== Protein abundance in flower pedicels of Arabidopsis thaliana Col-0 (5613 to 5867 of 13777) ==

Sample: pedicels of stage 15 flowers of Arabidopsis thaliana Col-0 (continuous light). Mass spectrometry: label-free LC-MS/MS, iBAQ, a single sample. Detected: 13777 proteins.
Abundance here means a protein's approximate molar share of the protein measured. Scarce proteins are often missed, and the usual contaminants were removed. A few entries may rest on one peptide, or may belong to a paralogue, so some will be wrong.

5613. Zinc protease PQQL-like (At5g56730) [Q9FJT9]  11 ppm
5614. Cytochrome P450 81F1 (CYP81F1) [O65790]  11 ppm
5615. Uncharacterized membrane protein At1g75140 (At1g75140) [Q9FRK5]  11 ppm
5616. BLOC-1-related complex subunit 6 C-terminal helix domain-containing protein (At4g23330) [AT4G23330]  11 ppm
5617. Protein ALTERED PHOSPHATE STARVATION RESPONSE 1 (APSR1) [A0A178VBJ0]  11 ppm
5618. Uncharacterized protein (At1g27435) [AT1G27435]  11 ppm
5619. Phosphoglycerate mutase family protein (At4g38370) [AT4G38370]  11 ppm
5620. (thale cress) hypothetical protein (At5g53310) [AT5G53310]  11 ppm
5621. ADP-ribosylation factor-like protein 8c (ARL8C) [Q8W4C8]  11 ppm
5622. Uncharacterized protein At1g73090 (At1g73090) [AT1G73090]  11 ppm
5623. J domain-containing protein (At3g08910) [AT3G08910]  11 ppm
5624. ARM repeat superfamily protein (At2g26780) [AT2G26780]  11 ppm
5625. Ras-related protein RABA2d (RABA2D) [Q9FIF9]  11 ppm
5626. (thale cress) hypothetical protein (At4g31130) [AT4G31130]  11 ppm
5627. Protein MAK16 homolog (At1g23280) [AT1G23280]  10 ppm
5628. AT4G15450  10 ppm
5629. Ribosome biogenesis protein WDR12 homolog (WDR12) [Q9LF27]  10 ppm
5630. Xyloglucan O-acetyltransferase 1 (AXY4) [O04523]  10 ppm
5631. Glycosylinositol phosphorylceramide mannosyl transferase 1 (GMT1) [Q9LY62]  10 ppm
5632. 1-aminocyclopropane-1-carboxylate oxidase homolog 2 (At1g06640) [Q9C5K7]  10 ppm
5633. AT4G15010 protein (At4g15010) [AT4G15010]  10 ppm
5634. Photosynthetic NDH subunit of subcomplex B 4, chloroplastic (PNSB4) [Q8RXS1]  10 ppm
5635. non-specific serine/threonine protein kinase (At3g23310) [AT3G23310]  10 ppm
5636. Pentatricopeptide repeat-containing protein At5g21222 (ATC401) [Q8S9D1]  10 ppm
5637. SWI/SNF complex subunit SWI3C (SWI3C) [Q9XI07]  10 ppm
5638. Alpha/beta-Hydrolases superfamily protein (At1g13820) [AT1G13820]  10 ppm
5639. Amino acid transporter AVT6A (AVT6A) [Q9LI61]  10 ppm
5640. Small ribosomal subunit protein uS9y (RPS16B) [Q9M8X9]  10 ppm
5641. Geranylgeranyl transferase type-2 subunit beta 1 (RGTB1) [Q84J75]  10 ppm
5642. AT1G27540  10 ppm
5643. Zinc finger CCCH domain-containing protein 30 (At2g41900) [P93755]  10 ppm
5644. DNA polymerase delta small subunit (POLD2) [O48520]  10 ppm
5645. DExH-box ATP-dependent RNA helicase DExH1 (At2g35920) [F4ILR7]  10 ppm
5646. Phosphoinositide phosphatase SAC8 (SAC8) [Q96328]  10 ppm
5647. RAB6-interacting golgin (At5g51840) [AT5G51840]  10 ppm
5648. Dephospho-CoA kinase (COAE) [Q9ZQH0]  10 ppm
5649. Lon protease homolog 2, peroxisomal (LON2) [O64948]  10 ppm
5650. Putative fucosyltransferase-like protein (FUT12) [Q9FX97]  10 ppm
5651. Trihelix transcription factor ASIL1 (ASIL1) [Q9SYG2]  10 ppm
5652. DNA damage-binding protein 1b (DDB1B) [O49552]  10 ppm
5653. Ribose-phosphate pyrophosphokinase 3, chloroplastic (PRS3) [Q93Z66]  10 ppm
5654. peptidyl-tRNA hydrolase (At3g03010) [AT3G03010]  10 ppm
5655. Uncharacterized protein At3g49140 (At3g49140) [Q0WMN5]  10 ppm
5656. Cytochrome c oxidase assembly protein COX11, mitochondrial (COX11) [Q8GWR0]  10 ppm
5657. UPF0426 protein At1g28150, chloroplastic (At1g28150) [Q9FZ89]  10 ppm
5658. (thale cress) hypothetical protein (At5g39590) [AT5G39590]  10 ppm
5659. Vesicle-associated membrane protein 724 (VAMP724) [O23429]  10 ppm
5660. Uncharacterized protein At3g21300 (At3g21300) [AT3G21300]  10 ppm
5661. Acetylserotonin O-methyltransferase (ASMT) [Q9T003]  10 ppm
5662. Probable beta-D-xylosidase 5 (BXL5) [Q9LJN4]  10 ppm
5663. Serine/arginine-rich splicing factor SR30 (SR30) [Q9XFR5]  10 ppm
5664. S-adenosyl-L-methionine-dependent methyltransferases superfamily protein (At3g60910) [AT3G60910]  10 ppm
5665. 1-aminocyclopropane-1-carboxylate oxidase 4 (ACO4) [Q06588]  10 ppm
5666. Expressed protein (At2g30710) [AT2G30710]  10 ppm
5667. UBP1-associated proteins 1A (UBA1A) [Q9SHZ6]  10 ppm
5668. At2g14045 (At2g14045) [AT2G14045]  10 ppm
5669. NAC domain containing protein 52 (NAC052) [Q9SQY0]  10 ppm
5670. Potassium transporter 13 (POT13) [Q8LPL8]  10 ppm
5671. SCY1-like protein 2 B (SCYL2B) [Q9C9H8]  10 ppm
5672. Protein RRC1 (RRC1) [Q9C5J3]  10 ppm
5673. Large ribosomal subunit protein uL16y (RPL10B) [Q08770]  10 ppm
5674. Copper ion binding protein (At4g32610) [AT4G32610]  10 ppm
5675. tRNase Z TRZ2, chloroplastic (TRZ2) [Q8L633]  10 ppm
5676. Uncharacterized protein (At3g07440) [AT3G07440]  10 ppm
5677. AT5G50310  10 ppm
5678. THO complex subunit 3 (THO3) [Q9FKT5]  10 ppm
5679. AT1G25260  10 ppm
5680. Apple domain-containing protein (At4g33380) [AT4G33380]  10 ppm
5681. At3g05570 (At3g05570) [AT3G05570]  10 ppm
5682. Integral membrane HRF1 family protein (At1g30890) [AT1G30890]  10 ppm
5683. Ubiquitin-like modifier-activating enzyme atg7 (ATG7) [Q94CD5]  10 ppm
5684. Eukaryotic translation initiation factor-like protein (At1g11480) [AT1G11480]  10 ppm
5685. Myb-like protein X (At4g33740) [AT4G33740]  10 ppm
5686. Protein C2-DOMAIN ABA-RELATED 11 (CAR11) [Q9FIK8]  10 ppm
5687. Cytochrome P450 83B1 (CYP83B1) [O65782]  10 ppm
5688. Scarecrow-like protein 5 (SCL5) [Q8H125]  10 ppm
5689. AT5G48650  10 ppm
5690. Translocase of chloroplast 120, chloroplastic (TOC120) [Q9LUS2]  10 ppm
5691. Probable 3-hydroxyisobutyrate dehydrogenase, mitochondrial (At4g20930) [Q9SUC0]  10 ppm
5692. Laccase-17 (LAC17) [Q9FJD5]  10 ppm
5693. Uncharacterized protein At4g36660 (At4g36660) [AT4G36660]  10 ppm
5694. Serine aminopeptidase S33 domain-containing protein (At5g16120) [AT5G16120]  10 ppm
5695. S-adenosyl-L-methionine-dependent methyltransferases superfamily protein (At5g40830) [AT5G40830]  10 ppm
5696. AT5G43100  10 ppm
5697. 26S proteasome regulatory subunit S10B homolog B (RPT4B) [Q9MAK9]  10 ppm
5698. Transcription initiation factor IIB-2 (TFIIB2) [Q9SS44]  10 ppm
5699. TFIIE-alpha 1 (At1g03280) [AT1G03280]  10 ppm
5700. Protein DETOXIFICATION 40 (DTX40) [Q9LVD9]  10 ppm
5701. Transcription factor bHLH128 (BHLH128) [Q8H102]  10 ppm
5702. FAM91 carboxy-terminus protein (At1g35220) [AT1G35220]  10 ppm
5703. Protein HYPER-SENSITIVITY-RELATED 4 (HSR4) [Q8VZG2]  10 ppm
5704. Nucleoporin protein Ndc1-Nup protein (At1g73240) [AT1G73240]  10 ppm
5705. GDP-Man:Man(3)GlcNAc(2)-PP-Dol alpha-1,2-mannosyltransferase (ALG11) [Q9XEE9]  10 ppm
5706. Protein NAP1 (NAP1) [Q5S2C4]  10 ppm
5707. ESCRT-related protein CHMP1A (CHMP1A) [Q8LE58]  10 ppm
5708. AAA-type ATPase family protein (At2g18330) [AT2G18330]  10 ppm
5709. V-type proton ATPase subunit E3 (VHA-E3) [P0CAN7]  10 ppm
5710. Oligopeptide transporter 4 (OPT4) [Q9FME8]  10 ppm
5711. Probable pinoresinol-lariciresinol reductase 3 (PLR3) [O65679]  10 ppm
5712. (thale cress) hypothetical protein (At1g59520) [AT1G59520]  10 ppm
5713. Auxin response factor 2 (ARF2) [Q94JM3]  10 ppm
5714. Transcription factor TGA6 (TGA6) [Q39140]  10 ppm
5715. At4g04614 (At4g04614) [AT4G04614]  10 ppm
5716. Surfeit locus protein 1 (SURF1) [Q9SE51]  10 ppm
5717. Cytochrome P450 86A8 (CYP86A8) [O80823]  10 ppm
5718. At1g23130/T26J12_10 (At1g23130) [AT1G23130]  10 ppm
5719. Protein BOLA2 (BOLA2) [Q9FIC3]  10 ppm
5720. 3-ketoacyl-CoA synthase 13 (HIC) [Q9ZUZ0]  10 ppm
5721. AT5G62720  10 ppm
5722. 3-methyl-2-oxobutanoate hydroxymethyltransferase 2, mitochondrial (KPHMT2) [Q9M315]  10 ppm
5723. Uncharacterized protein At4g14200 (At4g14200) [AT4G14200]  10 ppm
5724. ABC transporter B family member 20 (ABCB20) [Q9M3B9]  10 ppm
5725. 5'-3' exoribonuclease 4 (XRN4) [Q9FQ04]  10 ppm
5726. Alpha/beta-Hydrolases superfamily protein (At4g33180) [AT4G33180]  10 ppm
5727. Serine/threonine-protein phosphatase PP1 isozyme 3 (TOPP3) [P48483]  10 ppm
5728. Serine/threonine-protein phosphatase PP2A-2 catalytic subunit (PP2A2) [Q07098]  10 ppm
5729. (thale cress) hypothetical protein (At1g22480) [AT1G22480]  10 ppm
5730. Pathogenesis-related thaumatin superfamily protein (At1g77700) [AT1G77700]  10 ppm
5731. Gls protein (DUF810) (At2g20010) [AT2G20010]  10 ppm
5732. FAM192A/Fyv6 N-terminal domain-containing protein (At3g62140) [AT3G62140]  10 ppm
5733. GTPase LSG1-2 (LSG1-2) [Q9SJF1]  10 ppm
5734. Transcription initiation factor TFIID subunit 9 (TAF9) [Q9SYH2]  10 ppm
5735. Auxin-responsive protein IAA7 (IAA7) [Q38825]  10 ppm
5736. Deoxyhypusine hydroxylase (At3g58180) [Q94JW0]  10 ppm
5737. GCN5-related N-acetyltransferase 5, chloroplastic (GNAT5) [Q9LR91]  10 ppm
5738. ABC transporter B family member 29, chloroplastic (ABCB29) [Q9LZB8]  10 ppm
5739. Golgi SNAP receptor complex member 1-1 (GOS11) [Q9LMP7]  10 ppm
5740. Peptide methionine sulfoxide reductase A1 (MSRA1) [Q9FKF7]  10 ppm
5741. Probable inactive receptor kinase At5g67200 (At5g67200) [Q93Y06]  9.9 ppm
5742. 1-acylglycerol-3-phosphate O-acyltransferase (At4g24160) [O22975]  9.9 ppm
5743. non-specific serine/threonine protein kinase (At4g31170) [AT4G31170]  9.9 ppm
5744. LIMR family protein At5g01460 (At5g01460) [Q9M028]  9.9 ppm
5745. Uridine/cytidine kinase UKL1, chloroplastic (UKL1) [Q9FKS0]  9.9 ppm
5746. F5D14.24 protein (At1g32460) [AT1G32460]  9.9 ppm
5747. N6-mAMP deaminase (MAPDA) [Q8LPL7]  9.9 ppm
5748. RNA recognition motif (RRM)-containing protein (At3g23900) [AT3G23900]  9.9 ppm
5749. Ribosome maturation factor (At4g10970) [AT4G10970]  9.9 ppm
5750. Nicotinate phosphoribosyltransferase 2 (NAPRT2) [Q84WV8]  9.9 ppm
5751. Sm-like protein LSM3A (LSM3A) [Q9LMN4]  9.9 ppm
5752. AT2G01710  9.9 ppm
5753. At2g46000 (At2g46000) [AT2G46000]  9.9 ppm
5754. Thioredoxin-like 2-1, chloroplastic (At4g26160) [Q8LEK4]  9.9 ppm
5755. UDP-N-acetylglucosamine transporter UGNT1 (UGNT1) [A8MRY9]  9.9 ppm
5756. Protein S-acyltransferase 8 (PAT08) [Q9SB58]  9.9 ppm
5757. 26S proteasome non-ATPase regulatory subunit 1 homolog B (RPN2B) [Q9MAT0]  9.9 ppm
5758. Inactive GDSL esterase/lipase-like protein 25 (MVP1) [Q7XA74]  9.9 ppm
5759. Transcription initiation factor IIF subunit alpha (RAP74) [Q9SU25]  9.9 ppm
5760. Probable carboxylesterase 18 (CXE18) [Q9LT10]  9.9 ppm
5761. Cytosolic sulfotransferase 12 (SOT12) [P52839]  9.9 ppm
5762. Probable arabinose 5-phosphate isomerase (SETH3) [Q9M1T1]  9.9 ppm
5763. Serine/threonine-protein kinase STY13 (STY13) [Q9ZQ31]  9.9 ppm
5764. Hexokinase-like 1 protein (At1g47840) [Q9FZG4]  9.9 ppm
5765. Myosin-12 (XI-F) [F4IRU3]  9.9 ppm
5766. AT5G63060  9.8 ppm
5767. At3g22210 (At3g22210) [AT3G22210]  9.8 ppm
5768. Probable protein S-acyltransferase 14 (PAT14) [Q8VYP5]  9.8 ppm
5769. Lysine-tRNA ligase (At3g01060) [AT3G01060]  9.8 ppm
5770. Ent-kaurene oxidase, chloroplastic (KO) [Q93ZB2]  9.8 ppm
5771. BRISC and BRCA1-A complex member 1 (At4g32960) [AT4G32960]  9.8 ppm
5772. AT1G15420  9.8 ppm
5773. ASCH domain-containing protein (At3g03320) [AT3G03320]  9.8 ppm
5774. Tetraspanin-20 (TOM2AH1) [Q9SVU4]  9.8 ppm
5775. Beta carbonic anhydrase 3 (BCA3) [Q9ZUC2]  9.8 ppm
5776. Protein DGS1, mitochondrial (DGS1) [Q8GUK1]  9.8 ppm
5777. Autophagy-related protein 16 (ATG16) [Q6NNP0]  9.8 ppm
5778. Light-harvesting complex-like protein OHP1, chloroplastic (OHP1) [O81208]  9.8 ppm
5779. POLA2 [AT1G67630]  9.8 ppm
5780. DNA replication licensing factor MCM6 (MCM6) [F4KAB8]  9.8 ppm
5781. Probable serine/threonine protein phosphatase 2A regulatory subunit B''delta (B''DELTA) [Q9SLI8]  9.8 ppm
5782. Mal d 1-associated protein (At2g35900) [AT2G35900]  9.8 ppm
5783. 3-ketoacyl-CoA synthase 3 (KCS3) [Q9LQP8]  9.8 ppm
5784. GDSL esterase/lipase At1g28570 (At1g28570) [Q9FXJ1]  9.8 ppm
5785. Protein PHOX1 (PHOX1) [F4IRM4]  9.8 ppm
5786. ATARLB1 [AT5G52210]  9.8 ppm
5787. AT5G40660  9.8 ppm
5788. AT-rich interactive domain-containing protein 4 (ARID4) [Q6NQ79]  9.8 ppm
5789. AT3G08670  9.8 ppm
5790. Protein MIZU-KUSSEI 1 (At3g25640) [AT3G25640]  9.8 ppm
5791. Nuclear pore complex protein NUP43 (NUP43) [Q24JJ9]  9.8 ppm
5792. AT5G38600  9.8 ppm
5793. Protein NETWORKED 1D (NET1D) [F4HZB5]  9.7 ppm
5794. tRNA-dihydrouridine(16/17) synthase [NAD(P)(+)] (At5g67220) [AT5G67220]  9.7 ppm
5795. ATP-dependent zinc metalloprotease FTSH 10, mitochondrial (FTSH10) [Q8VZI8]  9.7 ppm
5796. ATPase family AAA domain-containing protein FIGL1 (FIGL1) [F4JEX5]  9.7 ppm
5797. Neurofilament light protein (At5g25070) [AT5G25070]  9.7 ppm
5798. WRKY transcription factor 1 (WRKY1) [Q9SI37]  9.7 ppm
5799. Zinc finger CCCH domain-containing protein 24 (At2g28450) [Q8L7S3]  9.7 ppm
5800. Presequence protease 2, chloroplastic/mitochondrial (PREP2) [Q8VY06]  9.7 ppm
5801. AT3G49800  9.7 ppm
5802. At4g25660 (At4g25660) [AT4G25660]  9.7 ppm
5803. Peptidyl-prolyl cis-trans isomerase CYP65 (CYP65) [Q9FJX0]  9.7 ppm
5804. VIN3-like protein 1 (VIL1) [Q9LHF5]  9.7 ppm
5805. Glycerol-3-phosphate dehydrogenase [NAD(+)] GPDHC1, cytosolic (GPDHC1) [O22216]  9.7 ppm
5806. (thale cress) hypothetical protein (At4g17650) [AT4G17650]  9.7 ppm
5807. Protein MULTIPLE CHLOROPLAST DIVISION SITE 1 (MCD1) [Q8GWA7]  9.7 ppm
5808. 24-methylenesterol C-methyltransferase 3 (SMT3) [Q94JS4]  9.7 ppm
5809. Urease (URE) [Q9SR52]  9.7 ppm
5810. ATP-sulfurylase 3, chloroplastic (APS3) [O23324]  9.7 ppm
5811. Protein ORANGE, chloroplastic (OR) [Q9FKF4]  9.7 ppm
5812. Protein kinase domain-containing protein (At5g63410) [AT5G63410]  9.7 ppm
5813. Protein MICROTUBULE BINDING PROTEIN 2C (MBP2C) [Q9LEZ4]  9.7 ppm
5814. Calmodulin-binding transcription activator 5 (CAMTA5) [O23463]  9.7 ppm
5815. Vacuolar fusion protein CCZ1 homolog B (CCZ1B) [C0Z274]  9.7 ppm
5816. Uncharacterized protein (At1g30880) [AT1G30880]  9.6 ppm
5817. Glycosyl transferase family 1 domain-containing protein (At3g15940) [AT3G15940]  9.6 ppm
5818. Coronatine-insensitive protein 1 (COI1) [O04197]  9.6 ppm
5819. Leucine-rich repeat (LRR) family protein (At2g15320) [AT2G15320]  9.6 ppm
5820. 2-(3-amino-3-carboxypropyl)histidine synthase subunit 2 (At3g59630) [AT3G59630]  9.6 ppm
5821. Transcription initiation factor TFIID subunit 15 (TAF15) [Q9AST1]  9.6 ppm
5822. ADP-ribosylation factor GTPase-activating protein AGD3 (AGD3) [Q5W7F2]  9.6 ppm
5823. At2g32650 (At2g32650) [AT2G32650]  9.6 ppm
5824. Heme A synthase COX15 (COX15) [Q9FKT8]  9.6 ppm
5825. UDP-glycosyltransferase 73C5 (UGT73C5) [Q9ZQ94]  9.6 ppm
5826. AT1G77420  9.6 ppm
5827. (thale cress) hypothetical protein (At4g08690) [AT4G08690]  9.6 ppm
5828. Protein COFACTOR ASSEMBLY OF COMPLEX C SUBUNIT B CCB4, chloroplastic (CCB4) [Q6NQK9]  9.6 ppm
5829. Transcriptional corepressor LEUNIG (LUG) [Q9FUY2]  9.6 ppm
5830. PRA1 family protein F3 (PRA1F3) [Q9LIC6]  9.6 ppm
5831. Putative clathrin assembly protein At5g35200 (At5g35200) [Q9LHS0]  9.6 ppm
5832. Probable E3 ubiquitin-protein ligase LOG2 (LOG2) [Q9S752]  9.6 ppm
5833. Pentatricopeptide repeat-containing protein At3g13150 (At3g13150) [Q9LK58]  9.6 ppm
5834. Beta-galactosidase 15 (BGAL15) [Q9C6W4]  9.6 ppm
5835. Probable protein phosphatase 2C 42 (PP2C42) [Q0V7V2]  9.6 ppm
5836. Regulator of chromosome condensation (RCC1) family protein (At3g02510) [AT3G02510]  9.6 ppm
5837. Protein phosphatase 2C 7 (HAB2) [Q9LNP9]  9.6 ppm
5838. Probable protein phosphatase 2C 5 (At1g09160) [O80492]  9.6 ppm
5839. AT1G21660 protein (At1g21660) [AT1G21660]  9.6 ppm
5840. Tetratricopeptide repeat (TPR)-like superfamily protein (At1g56090) [AT1G56090]  9.6 ppm
5841. Alpha/beta-Hydrolases superfamily protein (At3g48410) [AT3G48410]  9.6 ppm
5842. O-fucosyltransferase 39 (OFUT39) [Q0WUZ5]  9.6 ppm
5843. Uric acid degradation bifunctional protein TTL (TTL) [Q9LVM5]  9.6 ppm
5844. DHHA1 domain protein (At1g53345) [AT1G53345]  9.6 ppm
5845. Probable ADP-ribosylation factor GTPase-activating protein AGD14 (AGD14) [Q8RXE7]  9.6 ppm
5846. AT3g27050/MOJ10_14 (At3g27050) [AT3G27050]  9.6 ppm
5847. F2J10.10 protein (At1g50020) [AT1G50020]  9.6 ppm
5848. Probable pectinesterase/pectinesterase inhibitor 25 (PME25) [Q94CB1]  9.6 ppm
5849. Elongator complex protein 3 (HAG3) [Q93ZR1]  9.5 ppm
5850. ABC transporter C family member 2 (ABCC2) [Q42093]  9.5 ppm
5851. Phosphoenolpyruvate carboxylase family protein (At2g43180) [AT2G43180]  9.5 ppm
5852. WD-40 repeat-containing protein MSI5 (MSI5) [Q9SU78]  9.5 ppm
5853. PRA1 family protein E (PRA1E) [Q9FRR1]  9.5 ppm
5854. Sec1 family domain-containing protein MIP3 (MIP3) [F4IP69]  9.5 ppm
5855. Transcription factor MYC2 (MYC2) [Q39204]  9.5 ppm
5856. E3 ubiquitin-protein ligase listerin (At5g58410) [Q9FGI1]  9.5 ppm
5857. Transmembrane protein 245 (At5g55960) [AT5G55960]  9.5 ppm
5858. Homeobox protein SHOOT MERISTEMLESS (STM) [Q38874]  9.5 ppm
5859. Flavin mononucleotide hydrolase 1, chloroplatic (FHY1) [Q84VZ1]  9.5 ppm
5860. LIM domain-containing protein PLIM2b (PLIM2B) [Q1ECF5]  9.5 ppm
5861. PH domain-containing protein (At5g05710) [AT5G05710]  9.5 ppm
5862. AT3G06670  9.5 ppm
5863. Calcium-dependent lipid-binding (CaLB domain) family protein (At1g07310) [AT1G07310]  9.5 ppm
5864. Pre-mRNA-splicing factor SLU7-B (SMP2) [O23174]  9.5 ppm
5865. Autophagy-related protein 18a (ATG18A) [Q93VB2]  9.5 ppm
5866. Alcohol dehydrogenase-like 4 (At1g64710) [Q8VZ49]  9.5 ppm
5867. Serine-threonine kinase receptor-associated protein (At1g15470) [AT1G15470]  9.5 ppm